# Metabolite changes with IDH1 overexpression in human nasopharyngeal carcinoma HONE-1 cells, negative-ion LC-MS

Stable HONE-1 nasopharyngeal carcinoma cells overexpressing wild-type IDH1 were compared with cells carrying an empty vector, both exposed to saline vehicle for 36 hours. IDH1 is a cytosolic enzyme that converts isocitrate to α-ketoglutarate and makes NADPH. The study links IDH1 to nucleotide metabolism and to resistance to gemcitabine plus cisplatin.

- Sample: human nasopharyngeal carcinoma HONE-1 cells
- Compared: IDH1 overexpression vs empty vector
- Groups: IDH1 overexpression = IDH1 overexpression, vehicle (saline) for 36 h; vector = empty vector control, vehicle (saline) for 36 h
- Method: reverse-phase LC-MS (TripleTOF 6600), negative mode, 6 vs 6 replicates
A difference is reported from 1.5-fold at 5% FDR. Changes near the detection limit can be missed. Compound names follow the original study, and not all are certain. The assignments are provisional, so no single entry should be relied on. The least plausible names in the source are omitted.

Of 67 compounds compared, 4 were higher and 3 lower in “IDH1 overexpression” than in “vector”.

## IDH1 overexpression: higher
- PE 16:0_18:1 — 3x
- GMP — 2.4x
- S-Lactoylglutathione — 1.8x
- PE 18:0_18:2 — 1.5x

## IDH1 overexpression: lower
- Xanthosine — 2.3x
- Uridine — 1.7x
- LPE 22:6 — 1.5x

GMP rises, while xanthosine and uridine fall, which touches nucleotide metabolism. Each side is a single stable cell line, so some differences may reflect the lines rather than IDH1 itself.